Title: LPE 22:5

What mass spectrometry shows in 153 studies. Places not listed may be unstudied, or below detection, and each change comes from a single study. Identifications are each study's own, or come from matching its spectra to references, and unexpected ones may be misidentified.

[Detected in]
- blood serum (Mus musculus): 16 studies
- liver (Mus musculus): 14 studies
- blood serum (Homo sapiens): 9 studies
- blood plasma (Homo sapiens): 9 studies
- blood plasma (Mus musculus): 5 studies
- heart (Mus musculus): 4 studies
- colon (Mus musculus): 3 studies
- blood plasma (Bos taurus): 2 studies
- HCT116 cells (Homo sapiens): 2 studies
- skeletal muscle (Homo sapiens): 2 studies
- platelets (Homo sapiens): 2 studies
- AGS cells (Homo sapiens): 2 studies
- hippocampus (Mus musculus): 2 studies
- testis (Mus musculus): 2 studies
- blood serum (Rattus norvegicus): 2 studies
- blood serum (Sus scrofa): 2 studies
- skin (Ahaetulla prasina): 1 study
- skin (Anas platyrhynchos): 1 study
- liver (Aquarana catesbeiana): 1 study
- liver (Bos grunniens): 1 study
- MDBK cells (Bos taurus): 1 study
- ovary (Canis lupus familiaris): 1 study
- blood plasma (Canis lupus familiaris): 1 study
- liver (Capra hircus): 1 study
- ovary (Capra hircus): 1 study
- uterus (Capra hircus): 1 study
- antler tip mesenchyme (Cervus nippon): 1 study
- visceral mass (Corbicula fluminea): 1 study
- intestinal contents (Cyprinus carpio): 1 study
- kidney marrow (Danio rerio): 1 study
- epidermis (Epinephelus fuscoguttatus x Epinephelus lanceolatus): 1 study
- blood plasma (Gallus gallus): 1 study
- blood plasma (Gallus gallus with Mycoplasma synoviae): 1 study
- cecum (Gallus gallus): 1 study
- liver (Gallus gallus): 1 study
- blood (Homo sapiens): 1 study
- liver (Homo sapiens): 1 study
- HCCLM3 cells (Homo sapiens): 1 study
- myometrium (Homo sapiens): 1 study
- HEK293T cells (Homo sapiens): 1 study
- heart left ventricle (Homo sapiens): 1 study
- HK-2 cells (Homo sapiens): 1 study
- DLD-1 cells (Homo sapiens): 1 study
- HEK293 cells (Homo sapiens): 1 study
- endometrial cancer cells (Homo sapiens): 1 study
- HEC-1-B cells (Homo sapiens): 1 study
- left atrial appendage (Homo sapiens): 1 study
- skin fibroblasts (Homo sapiens): 1 study
- biliary organoids (Homo sapiens): 1 study
- breast milk (Homo sapiens): 1 study
- AGS cells (Homo sapiens with Helicobacter pylori): 1 study
- AGS cells (Homo sapiens with Helicobacter pylori with Latilactobacillus sakei): 1 study
- activated T cells (Homo sapiens): 1 study
- esophageal squamous cell carcinoma cells (Homo sapiens): 1 study
- H9 embryonic stem cells (Homo sapiens): 1 study
- colorectum (Homo sapiens): 1 study
- breast cancer cell lines (Homo sapiens): 1 study
- anterior insular cortex (Macaca fascicularis): 1 study
- parietal cortex (Macaca fascicularis): 1 study
- primary visual cortex (Macaca fascicularis): 1 study
- hepatopancreas (Macrobrachium rosenbergii): 1 study
- intestinal contents (Micropterus salmoides): 1 study
- bone marrow-derived dendritic cells (Mus musculus): 1 study
- chondrocytes (Mus musculus): 1 study
- duodenal contents (Mus musculus): 1 study
- jejunal contents (Mus musculus): 1 study
- ileal contents (Mus musculus): 1 study
- colon contents (Mus musculus): 1 study
- cecal contents (Mus musculus): 1 study
- oral squamous cell carcinoma (Mus musculus): 1 study
- femur (Mus musculus): 1 study
- gastrocnemius muscle (Mus musculus): 1 study
- heart left ventricle (Mus musculus): 1 study
- brain (Mus musculus): 1 study
- hepatocellular carcinoma (Mus musculus): 1 study
- jejunum (Mus musculus): 1 study
- BV-2 cells (Mus musculus): 1 study
- frontal lobe (Mus musculus): 1 study
- skin wound (Mus musculus): 1 study
- skeletal muscle (Mus musculus): 1 study
- KPC cells (Mus musculus): 1 study
- C2C12 cells (Mus musculus): 1 study
- milk (Mus musculus): 1 study
- subcutaneous adipose tissue (Mus musculus): 1 study
- NIH-3T3 cells (Mus musculus): 1 study
- brown adipose tissue (Mus musculus): 1 study
- macrophages (Mus musculus): 1 study
- articular cartilage (Mus musculus): 1 study
- bone marrow stromal cells (Mus musculus): 1 study
- longissimus dorsi muscle (Oryctolagus cuniculus): 1 study
- abdominal aorta (Oryctolagus cuniculus): 1 study
- blood plasma (Ovis aries): 1 study
- skeletal muscle satellite cells (Ovis aries): 1 study
- longissimus dorsi muscle (Ovis aries): 1 study
- esophagus (Rattus norvegicus): 1 study
- blood plasma (Rattus norvegicus): 1 study
- myocardium (Rattus norvegicus): 1 study
- liver (Rattus norvegicus): 1 study
- CTX TNA2 cells (Rattus norvegicus): 1 study
- liver (Silurus meridionalis): 1 study
- blood plasma (Sus scrofa): 1 study
- biceps femoris muscle (Sus scrofa): 1 study
- ileum (Sus scrofa): 1 study
- blubber (Tursiops truncatus): 1 study

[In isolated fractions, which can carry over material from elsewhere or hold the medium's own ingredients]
- gastric cancer organoids, culture medium (Homo sapiens): 1 study

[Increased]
- 10 mM lactic acid vs control medium (12 days) — human T cells expanded in culture from peripheral blood mononuclear cells after anti-CD3/CD28 activation — 2x (n=4)
- high-fat high-fructose diet vs basal diet (10 weeks) — blood plasma of male Sprague-Dawley rats — 2.6x (n=6)
- critical vs non-critical COVID-19 — citrate blood plasma from adults — 3x (n=18)
- high-fat diet vs normal diet, both with LPS — blood serum of LPS-treated mice — 3.4x (n=6)
- high-fat diet vs normal diet — brain of mice — 4.2x (n=5)
- DSS-induced colitis vs healthy control — colon tissue of male C57BL/6 mice — 6.2x (n=6)
- 30% alcohol (8 weeks) vs no alcohol — duodenal contents of male C57BL/6 mice — 3.2x (n=6)
- RIOK1 knockout vs control — human HCCLM3 hepatocellular carcinoma cells — 1.7x (n=5)
- two-hit HFpEF (high-fat diet + L-NAME) vs control — heart tissue of mice — 2.8x (n=3)
- hepatocyte PGC-1α4 overexpression vs Alb-Cre control, females on MASLD diet — liver of female mice fed a high-fat, high-fructose, cholesterol-rich diet — 3.9x (n=10)
- hepatocyte PGC-1α4 overexpression vs Alb-Cre control, males on MASLD diet — liver of male mice fed a high-fat, high-fructose, cholesterol-rich diet — 3.6x (n=11)

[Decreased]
- Pangxiejiao extract 1 g/kg/d vs none, both on high-fat high-fructose diet — blood plasma of male Sprague-Dawley rats — 2x (n=6)
- brown adipocyte-like differentiation (96 h) vs undifferentiated, wild type — mouse C2C12 cells — 2x (n=3)
- myocardial ischemia-reperfusion (infarct border zone) vs sham — left ventricular myocardium of male C57BL/6J mice — 2x (n=8)
- 7 days after transplantation vs before transplantation, control-diet grafts — liver grafts of male Lewis rats used in orthotopic liver transplantation — 4.2x (n=6)

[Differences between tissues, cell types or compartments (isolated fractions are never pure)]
- anterior insular cortex vs parietal cortex — cerebral cortex of adult crab-eating macaques — 1.6x higher (n=5)